## LacCer 18:1;O2/22:0

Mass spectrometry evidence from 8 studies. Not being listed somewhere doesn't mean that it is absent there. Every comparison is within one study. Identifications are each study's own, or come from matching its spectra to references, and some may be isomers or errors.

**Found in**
  blood plasma (Homo sapiens)  4 studies
  lung (Canis lupus familiaris)  1 study
  lung (Canis lupus familiaris with Toxocara canis)  1 study
  breast cancer xenograft (Homo sapiens with Mus musculus with Gallus gallus)  1 study
  breast cancer xenograft (Homo sapiens with Mus musculus)  1 study
  blood serum (Homo sapiens)  1 study
  liver (Mus musculus)  1 study